SM 18:0;O2/18:0

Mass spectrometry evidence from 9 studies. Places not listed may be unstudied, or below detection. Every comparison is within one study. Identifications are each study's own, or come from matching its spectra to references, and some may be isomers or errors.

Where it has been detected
- blood serum (Homo sapiens): 1 study
- blood plasma (Homo sapiens): 1 study
- cerebral cortex (Homo sapiens): 1 study
- hematopoietic stem cells (Mus musculus): 1 study
- skin wound (Mus musculus): 1 study
- blood plasma (Mus musculus): 1 study
- skin (Mus musculus): 1 study
- brain (Mus musculus): 1 study
- retina (Mus musculus): 1 study

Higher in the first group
- oxygen-induced retinopathy vs normal development, postnatal day 17 [retinas of C57BL/6J mouse pups]: 1.8x (n=6)